# beta-Alanyllysine

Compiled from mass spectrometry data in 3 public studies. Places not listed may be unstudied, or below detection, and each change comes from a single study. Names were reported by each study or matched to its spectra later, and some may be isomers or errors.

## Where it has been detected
• whole body (Anopheles coluzzii with Plasmodium falciparum): 1 study
• blood plasma (Mus musculus): 1 study
• feces (Mus musculus): 1 study